## Metabolites detected in feces of senescence-accelerated SAMP8 and senescence-resistant SAMR1 mice (HILIC LC-MS)

SAMP8 mice age prematurely and are widely used as a model of accelerated aging, while the related SAMR1 strain ages normally and serves as its control. Fecal pellets were collected at 10 months from male SAMP8 mice fed a nucleotide-free purified diet, a basal diet, or the basal diet supplemented with a mixture of 5′-nucleotides (AMP, CMP, GMP, UMP), and from SAMR1 mice on the basal diet. Small polar metabolites were extracted and identified by untargeted hydrophilic-interaction liquid chromatography–tandem mass spectrometry, matched against a spectral library. This page lists compounds detected across all groups together.

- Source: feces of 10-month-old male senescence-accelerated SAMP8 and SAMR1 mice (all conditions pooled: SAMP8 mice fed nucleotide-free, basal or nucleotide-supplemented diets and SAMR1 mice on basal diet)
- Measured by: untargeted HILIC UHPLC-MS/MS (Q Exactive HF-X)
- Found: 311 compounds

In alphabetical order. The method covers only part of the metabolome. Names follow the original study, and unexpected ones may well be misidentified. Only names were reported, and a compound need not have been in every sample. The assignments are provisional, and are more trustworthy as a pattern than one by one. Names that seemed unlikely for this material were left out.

- 1-Methylnicotinamide
- 1-Pyrroline-5-carboxylic acid
- 13-HODE
- 2-Aminoadipic acid
- 2-Aminobutyric acid
- 2-Hydroxy-3-methylbutyric acid
- 2-Hydroxybutyric acid
- 2-Hydroxyglutaric acid
- 2-Hydroxyisobutyric acid
- 2-Hydroxyisocaproic acid
- 2-Methylbutyrylcarnitine
- 2-Oxoadipic acid
- 2-Oxobutanoic acid
- 2-Oxoglutaric acid
- 3,4-Dihydroxyphenylacetic acid
- 3-(3-Hydroxyphenyl)propanoic acid
- 3-Aminoisobutyric acid
- 3-Hydroxy-3-methylglutaric acid
- 3-Hydroxyanthranilic acid
- 3-Hydroxybutyric acid
- 3-Hydroxyisovaleric acid
- 3-Hydroxyisovalerylcarnitine
- 3-Methyl-2-oxovaleric acid
- 3-Methylhistidine
- 4-Hydroxyphenylacetic acid
- 4-Hydroxyproline
- 4-Pyridoxic acid
- 5'-Methylthioadenosine
- 5-Aminopentanoic acid
- 5-Hydroxyindoleacetic acid
- 9,10-DiHOME
- 9-HODE
- Adenine
- Adenosine
- Ala-Arg
- Ala-Gly
- Ala-Leu
- Ala-Pro
- Ala-Val
- Allantoin
- alpha-Linolenic acid
- Arachidonic acid
- Arg-Ile
- Arg-Leu
- Arg-Met
- Arg-Phe
- Arg-Tyr
- Arg-Val
- Arginine
- Asn-Arg
- Asn-Pro
- Asn-Val
- Aspartic acid
- Azelaic acid
- beta-Alanine
- Betaine
- Biliverdin
- Biotin
- Capric acid
- Caprylic acid
- CAR 12:0
- CAR 16:0
- CAR 2:0
- CAR 3:0
- CAR 6:0
- Carnitine
- Chenodeoxycholic acid
- Cholesterol sulfate
- Cholic acid
- Citrulline
- Creatine
- Creatinine
- Cyclo(Leu-Pro)
- Cysteine
- Cytidine
- Cytosine
- Daidzein
- Deoxyadenosine
- Deoxycarnitine
- Deoxycholic acid
- Deoxycytidine
- Deoxyguanosine
- Deoxyinosine
- DG 16:0_16:0
- Dihydrocaffeic acid
- Dihydrothymine
- Docosahexaenoic acid
- Dopamine
- Enterodiol
- EPA
- Equol
- FAD
- Ferulic acid
- GABA
- Genistein
- Gluconic acid
- Glucosamine
- Glucuronic acid
- Glutamic acid
- Glutamine
- Glutaric acid
- Gly-Ile
- Glyceric acid
- Glycerol
- Glycine
- Guanidoacetic acid
- Guanine
- Guanosine
- Heptanoic acid
- Hexanoylglycine
- Hippuric acid
- His-Leu
- His-Lys
- His-Ser
- His-Thr
- His-Val
- Histamine
- Histidine
- Homovanillic acid
- Hydrocinnamic acid
- Hydroxyphenyllactic acid
- Hypoxanthine
- i-Urobilin
- Ile-Ala
- Ile-Gly
- Ile-Phe
- Ile-Trp
- Ile-Tyr
- Imidazoleacetic acid
- Indole
- Indole-3-acetic acid
- Indole-3-carboxaldehyde
- Indole-3-carboxylic acid
- Indole-3-propionic acid
- Indolelactic acid
- Indoxyl sulfate
- Inosine
- Isobutyric acid
- Isobutyrylglycine
- Isolithocholic acid
- Isovalerylglycine
- Ketoleucine
- Kynurenic acid
- Lactic acid
- Lauric acid
- Leu-Asn
- Leu-Ile
- Leu-Lys
- Leu-Met
- Leu-Phe
- Leu-Thr
- Leu-Tyr
- Leu-Val
- Linoleic acid
- LPC 14:0
- LPC 16:0
- LPC 16:1
- LPC 18:1
- LPC 18:2
- LPE 16:0
- LPE 16:1
- LPE 18:1
- LPE 18:2
- LPE 20:4
- Lys-Ala
- Lys-Arg
- Lys-Asn
- Lys-Gly
- Lys-His
- Lys-Ile
- Lys-Leu
- Lys-Phe
- Lys-Pro
- Lys-Tyr
- Lys-Val
- Lysine
- Malonic acid
- Maltose
- Met-Leu
- Met-Lys
- Met-Met
- Met-Val
- Methionine
- Methionine sulfoxide
- Methylimidazoleacetic acid
- Methylsuccinic acid
- Muramic acid
- myo-Inositol
- Myristic acid
- N-Acetylalanine
- N-Acetylarginine
- N-Acetylaspartic acid
- N-Acetylcadaverine
- N-Acetylglutamic acid
- N-Acetylglutamine
- N-Acetylhistidine
- N-Acetylleucine
- N-Acetyllysine
- N-Acetylmethionine
- N-Acetylmuramic acid
- N-Acetylneuraminic acid
- N-Acetylornithine
- N-Acetylphenylalanine
- N-Acetylputrescine
- N-Acetylserine
- N-Acetyltyrosine
- N-Acetylvaline
- N1-Acetylspermidine
- N6-Acetyllysine
- N8-Acetylspermidine
- NAD+
- Nicotinamide
- Nicotinic acid
- Nicotinic acid mononucleotide
- Nonanoic acid
- Oleamide
- Oleic acid
- Ornithine
- Orotic acid
- p-Cresol
- Palmitamide
- Pantothenic acid
- PC 16:0_18:2
- PC 18:0_18:2
- PC 18:1_18:1
- Pentadecanoic acid
- Phe-Gly
- Phe-Ile
- Phe-Lys
- Phe-Met
- Phe-Thr
- Phe-Tyr
- Phe-Val
- Phenylacetic acid
- Phenylacetylglycine
- Phenylalanine
- Phenyllactic acid
- Phenylpyruvic acid
- Phosphate
- Phosphocholine
- Phosphoethanolamine
- Pipecolic acid
- Pro-Ala
- Pro-Arg
- Pro-Asp
- Pro-Gln
- Pro-Gly
- Pro-His
- Pro-Hyp
- Pro-Lys
- Pro-Met
- Pro-Phe
- Pro-Pro
- Pro-Trp
- Pro-Tyr
- Pro-Val
- Proline
- Pseudouridine
- Pyridoxal
- Pyridoxal 5'-phosphate
- Pyridoxamine
- Pyridoxine
- Pyroglutamic acid
- Pyruvic acid
- Riboflavin
- Sarcosine
- Ser-Ala
- Ser-Ile
- Ser-Leu
- Serine
- SM 18:1;O2/16:0
- Sphinganine
- Sphingosine
- Succinic acid
- Taurine
- Tauro-beta-muricholic acid
- Taurocholic acid
- Tauroursodeoxycholic acid
- Thr-Gly
- Thr-Met
- Thr-Tyr
- Threonine
- Thymidine
- Thymine
- Trimethylamine N-oxide
- Trp-Ile
- Trp-Val
- Tryptophan
- Tyr-Ile
- Tyr-Leu
- Tyrosine
- Uracil
- Ureidopropionic acid
- Uridine
- Urobilin
- Urocanic acid
- Val-Ala
- Val-Arg
- Val-Asn
- Val-Gln
- Val-Gly
- Val-Leu
- Val-Lys
- Val-Pro
- Val-Ser
- Val-Tyr
- Val-Val
- Valeric acid
- Valine
- Xanthine
- Xanthurenic acid

Many entries are products of gut bacteria rather than the host: indole derivatives from tryptophan (indole-3-propionic acid, indolelactic acid, and indoxyl sulfate, which the liver makes from bacterial indole), secondary bile acids such as deoxycholic and isolithocholic acid, cell-wall components (muramic and N-acetylmuramic acid), and equol, which bacteria make from the soy isoflavone daidzein. Bile pigment breakdown products (urobilin, i-urobilin) and nucleosides and bases (adenosine, inosine, hypoxanthine, uridine, xanthine) are also present, the latter relevant given the nucleotide-based diets. The numerous dipeptides were assigned by spectral matching, so the order of residues and isomers such as leucine versus isoleucine may not be resolved.